# Serum metabolite changes after maximal exercise in male endurance athletes

Male endurance athletes completed a graded cycling test to exhaustion after an overnight fast. Venous serum collected 5 minutes afterwards was compared with serum from the same men at rest beforehand, using untargeted negative-mode LC-MS.

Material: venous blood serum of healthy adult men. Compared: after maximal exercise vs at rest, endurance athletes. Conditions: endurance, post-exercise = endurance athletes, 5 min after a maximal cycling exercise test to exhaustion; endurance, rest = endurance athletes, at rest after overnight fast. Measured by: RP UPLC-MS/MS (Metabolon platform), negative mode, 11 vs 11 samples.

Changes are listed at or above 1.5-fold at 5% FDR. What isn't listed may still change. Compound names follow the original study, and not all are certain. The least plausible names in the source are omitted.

Of 345 compounds compared, 18 were higher and 2 lower in “endurance, post-exercise” than in “endurance, rest”.

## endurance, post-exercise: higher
metabolite	fold	consistent_replicates
Pyruvic acid	18×	11/11
1-Carboxyethylleucine	6.2×	11/11
1-Carboxyethylphenylalanine	5.9×	11/11
Lactic acid	5.3×	11/11
Glycerol	4.9×	11/11
1-Carboxyethyltyrosine	4.7×	11/11
Malic acid	4.6×	11/11
1-Carboxyethylvaline	3.5×	11/11
Hypoxanthine	3.4×	11/11
1-Carboxyethylisoleucine	3×	11/11
Isocaproic acid	2.5×	11/11
Pantothenic acid	2×	11/11
3-Methyl-2-oxobutanoic acid	2×	11/11
Ketoleucine	1.9×	11/11
3-Methyl-2-oxovaleric acid	1.7×	11/11
N-Acetyltryptophan	1.7×	11/11
beta-Citrylglutamic acid	1.7×	11/11
Xanthine	1.6×	11/11

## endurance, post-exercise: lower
molecule	fold	consistent_replicates
Oxalic acid	2×	11/11
LPI 18:0	1.6×	11/11

Pyruvate, lactate and N-lactoyl amino acids rise most, with malate, glycerol and the purine breakdown products hypoxanthine and xanthine also up. The branched-chain keto acids ketoleucine, 3-methyl-2-oxobutanoate and 3-methyl-2-oxovalerate increase too, consistent with amino acid catabolism during hard exercise.